Targeted metabolite profile of human serum from Hashimoto's thyroiditis patients and healthy controls

Serum was collected from adults with newly diagnosed, untreated Hashimoto's thyroiditis, an autoimmune disease of the thyroid, and from healthy people with normal thyroid function. A commercial targeted panel was used: metabolites were derivatized and measured by reversed-phase UPLC-MS/MS, then quantified against calibration curves. The panel covers a defined set of amino acids, organic acids, fatty acids, acylcarnitines, short-chain fatty acids, sugars, indoles and bile acids. Patients and controls are combined here into one profile of serum.

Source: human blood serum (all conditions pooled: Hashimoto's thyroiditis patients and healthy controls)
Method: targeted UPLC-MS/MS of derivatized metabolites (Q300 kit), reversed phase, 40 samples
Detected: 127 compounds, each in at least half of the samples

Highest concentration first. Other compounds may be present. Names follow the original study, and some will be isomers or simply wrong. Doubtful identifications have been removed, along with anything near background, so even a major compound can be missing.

Lactic acid
Linoleic acid
Alanine
Oleic acid
Glutamine
Glycine
Lysine
Valine
Proline
Serine
Histidine
Carnitine
Leucine
Arginine
Threonine
2-Hydroxybutyric acid
Ornithine
3-Hydroxybutyric acid
Phenylalanine
Tyrosine
Tryptophan
Isoleucine
Creatine
Aconitic acid
Glutamic acid
Citrulline
CAR 2:0
2-Aminobutyric acid
Palmitoleic acid
Aspartic acid
Caprylic acid
Pipecolic acid
Arachidonic acid
Gluconolactone
Butyric acid
2-Hydroxy-3-methylbutyric acid
Myristic acid
Malic acid
4-Hydroxyproline
Acetylglycine
Glutaconic acid
2-Methylbutyric acid
Oxalic acid
S-Methylcysteine
Adrenic acid
Succinic acid
3-Hydroxyisovaleric acid
Dimethylglycine
Isocaproic acid
2-Hydroxyisobutyric acid
Xylose
Fructose
Sarcosine
Valeric acid
Lauric acid
Glyceric acid
2-Hydroxy-2-methylbutyric acid
Guanidoacetic acid
N-Acetylserine
Kynurenine
Threonic acid
5-Aminolevulinic acid
Erythronic acid
Adipic acid
Maltose or Lactose
Myristoleic acid
Fumaric acid
Hippuric acid
Capric acid
Galactonic acid
Indole-3-propionic acid
Indole-3-acetic acid
Phenylacetylglutamine
CAR 3:0
Homocitrulline
Rhamnose
Glutaric acid
Nonanoic acid
Hydroxyphenyllactic acid
Ribulose
Malonic acid
N-Acetylneuraminic acid
N-Acetylaspartic acid
Sebacic acid
CAR 10:0
Hydrocinnamic acid
Azelaic acid
CAR 18:1
CAR 8:0
Phenyllactic acid
2-Hydroxyglutaric acid
4-Hydroxyphenylacetic acid
CAR 18:2
Glucaric acid
Methylsuccinic acid
GABA
Picolinic acid
CAR 16:0
Suberic acid
Undecanoic acid
CAR 4:0
Pimelic acid
N-Acetylglutamine
Heptanoic acid
4-Hydroxyhippuric acid
Methylglutaric acid
3-Hydroxyhippuric acid
Citramalic acid
FA 13:0
CAR 6:0
Fucose
Gly-Pro
4-Hydroxymandelic acid
CAR 5:0
Taurochenodeoxycholic acid
Imidazolepropionic acid
3-Hydroxyanthranilic acid
4-Hydroxybenzoic acid
CAR 5:0;OH
Mandelic acid
Tartaric acid
Ursodeoxycholic acid
Taurocholic acid
Cinnamic acid
Taurodeoxycholic acid
Salicyluric acid
Itaconic acid

Lactic acid, the free fatty acids linoleic and oleic acid, and the amino acids alanine, glutamine and glycine lead the list, which fits circulating fuels and the most plentiful free amino acids. Blood stood at room temperature to clot before the serum was separated, and blood cells keep running glycolysis during that time, so lactate may be partly a handling effect. Only compounds in the fixed panel could be measured.